Hydroxypropionic acid

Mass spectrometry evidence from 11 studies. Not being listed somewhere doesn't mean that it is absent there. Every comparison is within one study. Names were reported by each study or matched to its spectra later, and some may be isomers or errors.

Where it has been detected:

• feces (Homo sapiens) — 3 studies
• blood plasma (Homo sapiens) — 2 studies
• hepatocellular carcinoma (Mus musculus) — 1 study
• colon contents (Mus musculus) — 1 study
• liver (Mus musculus) — 1 study
• liver tumor (Mus musculus) — 1 study
• feces (Mus musculus) — 1 study
• feces (Rattus norvegicus) — 1 study

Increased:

• intermittent fasting vs control, in liver tissue of mice with MAFLD-associated hepatocellular carcinoma: 2.1x (n=5)